# Streptococcus pneumoniae ear isolate 180/2 (serotype 3): cellular metabolites in galactose versus glucose medium, HILIC LC-MS

A serotype 3 pneumococcal isolate from the ear was grown to mid-exponential phase in RPMI defined medium with either 0.5% galactose or 0.5% glucose as the sugar source. Washed cells were extracted and profiled by targeted HILIC LC-MS in negative ion mode. Pneumococci ferment sugars for energy, and galactose must first be converted through the Leloir or tagatose 6-phosphate pathways.

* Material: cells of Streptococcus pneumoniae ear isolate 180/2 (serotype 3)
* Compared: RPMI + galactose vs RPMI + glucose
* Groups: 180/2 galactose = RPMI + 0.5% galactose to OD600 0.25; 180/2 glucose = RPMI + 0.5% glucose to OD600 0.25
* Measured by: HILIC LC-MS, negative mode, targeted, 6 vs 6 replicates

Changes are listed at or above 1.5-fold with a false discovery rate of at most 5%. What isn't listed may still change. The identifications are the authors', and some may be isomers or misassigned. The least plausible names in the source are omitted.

Of 64 compounds tested, 2 were higher and none lower in “180/2 galactose” than in “180/2 glucose”.

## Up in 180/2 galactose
2-Isopropylmalic acid: 3.6×; 4-Hydroxyphenylpyruvic acid: 3.2×.

Two metabolites are among those that differ, both higher with galactose: 2-isopropylmalate, a leucine biosynthesis intermediate, and 4-hydroxyphenylpyruvate, the keto acid of tyrosine.